PE 35:5

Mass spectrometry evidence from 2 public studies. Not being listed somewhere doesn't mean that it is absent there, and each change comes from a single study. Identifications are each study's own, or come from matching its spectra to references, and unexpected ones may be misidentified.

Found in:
- young adult (Caenorhabditis elegans) [1 study]
- ovary (Mytilus edulis) [1 study]
- testis (Mytilus edulis) [1 study]

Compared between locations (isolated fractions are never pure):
- ovary vs testis [Mytilus edulis]: 3.1-fold lower (n=43)